# LPE O-18:1

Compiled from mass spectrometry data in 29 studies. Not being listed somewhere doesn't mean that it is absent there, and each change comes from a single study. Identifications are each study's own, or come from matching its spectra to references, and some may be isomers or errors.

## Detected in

• blood plasma (Homo sapiens); 3 studies
• blood plasma (Bos taurus); 2 studies
• hippocampus (Mus musculus); 2 studies
• heart (Mus musculus); 2 studies
• brain (Mus musculus); 2 studies
• liver (Bos grunniens); 1 study
• ovary (Canis lupus familiaris); 1 study
• blood serum (Felis catus); 1 study
• jejunal contents (Gallus gallus); 1 study
• blood serum (Homo sapiens); 1 study
• colorectal tumor (Homo sapiens); 1 study
• THP-1 macrophages (Homo sapiens); 1 study
• striatum (Mus musculus); 1 study
• oral squamous cell carcinoma (Mus musculus); 1 study
• spleen B cells (Mus musculus); 1 study
• blood serum (Mus musculus); 1 study
• liver (Mus musculus); 1 study
• subcutaneous adipose tissue (Mus musculus); 1 study
• gut contents (Mus musculus); 1 study
• kidney (Mus musculus); 1 study
• brown adipose tissue (Mus musculus); 1 study
• abdominal aorta (Oryctolagus cuniculus); 1 study
• skeletal muscle satellite cells (Ovis aries); 1 study

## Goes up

• balloon-injury atherosclerosis vs sham operation [abdominal aorta of New Zealand white rabbits]: 4-fold (n=6)
• insulin adipogenic induction vs uninduced [cultured skeletal muscle satellite cells isolated from longissimus dorsi of 1-day-old Hu sheep]: 3.5-fold (n=6)
• beinaglutide vs vehicle (7 weeks), both on a high-fat diet [abdominal subcutaneous adipose tissue of C57BL/6J mice]: 2-fold (n=6)